## Central carbon metabolites in the cytosolic fraction of human SNU-368 hepatocellular carcinoma cells

SNU-368 is a human hepatocellular carcinoma cell line. Cells were homogenized and split by differential centrifugation into a mitochondrial pellet and a cytosolic supernatant. A targeted LC-MS/MS panel then quantified intermediates of glycolysis, the pentose phosphate pathway and the TCA cycle, along with nucleotides and redox cofactors, in the cytosol of cells carrying a control construct.

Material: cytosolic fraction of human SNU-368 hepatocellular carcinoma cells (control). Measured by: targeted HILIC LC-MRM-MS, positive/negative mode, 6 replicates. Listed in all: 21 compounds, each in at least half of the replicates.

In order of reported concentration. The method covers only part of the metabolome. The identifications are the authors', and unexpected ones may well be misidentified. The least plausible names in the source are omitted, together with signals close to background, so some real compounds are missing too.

1. Glutamic acid
2. Malic acid
3. 3-Phosphoglyceric acid
4. Glucose 6-phosphate
5. Fructose 1,6-bisphosphate
6. Fructose 6-phosphate
7. GDP
8. AMP
9. ATP
10. Ribose 5-phosphate
11. ADP
12. Citric acid
13. NAD+
14. Acetyl-CoA
15. NADH
16. 6-Phosphogluconic acid
17. NADPH
18. Succinic acid
19. UDP-glucose
20. Oxaloacetic acid
21. NADP+

Glutamate and malate lead this panel, followed by 3-phosphoglycerate and glucose 6-phosphate, while nucleotides and the NAD(P) cofactors sit roughly two or more orders of magnitude below glutamate. Only a small set of central carbon metabolites was measured.